Title: DG 18:2_20:4

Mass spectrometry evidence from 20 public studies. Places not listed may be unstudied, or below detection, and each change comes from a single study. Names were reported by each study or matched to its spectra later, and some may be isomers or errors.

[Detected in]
blood plasma (Homo sapiens) | 5 studies
liver (Mus musculus) | 4 studies
blood serum (Mus musculus) | 2 studies
heart (Mus musculus) | 2 studies
feces (Homo sapiens) | 1 study
blood serum (Homo sapiens) | 1 study
EO771 cells (Mus musculus) | 1 study
blood plasma (Mus musculus) | 1 study
epididymal white adipose tissue (Mus musculus) | 1 study
skeletal muscle (Mus musculus) | 1 study
visceral white adipose tissue (Mus musculus) | 1 study
embryonic stem cells (Mus musculus) | 1 study
kidney (Mus musculus) | 1 study
liver (Sus scrofa) | 1 study
blubber (Tursiops truncatus) | 1 study

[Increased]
EDTA blood plasma of adults | transplant recipients at acute GvHD onset vs healthy sibling donors | 2× (n=12)
human EDTA blood plasma from adults in HLA-identical sibling stem cell transplant pairs | transplant recipients without GVHD (day 90) vs healthy sibling donors | 2× (n=30)
human EDTA blood plasma from adults in HLA-identical sibling stem cell transplant pairs | transplant recipients at acute GVHD onset vs healthy sibling donors | 2.1× (n=26)
liver of young male C57BL/6J mice | modified 30% cellulose fiber diet vs regular diet | 1.7× (n=5)

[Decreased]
blood serum of adult male C57BL/6J mice | high-fat diet vs standard diet, wild type | 1.9× (n=4)
blood serum of adult male C57BL/6J mice | high-fat diet vs standard diet, NQO1 transgenic | 1.5× (n=5)
kidneys of male C57BL/6J mice | ischemia-reperfusion injury (45 days) vs uninjured, aged mice | 1.6× (n=3)
liver of adult male C57BL/6J mice | high-fat diet vs standard diet, wild type | 2.9× (n=5)
liver of male ICR mice | high-fat diet vs control diet | 2.1× (n=6)
skeletal muscle of adult male C57BL/6J mice | high-fat diet vs standard diet, wild type | 2.3× (n=5)
skeletal muscle of adult male C57BL/6J mice | high-fat diet vs standard diet, NQO1 transgenic | 2.5× (n=5)
visceral white adipose tissue of adult male C57BL/6J mice | high-fat diet vs standard diet, NQO1 transgenic | 2.2× (n=5)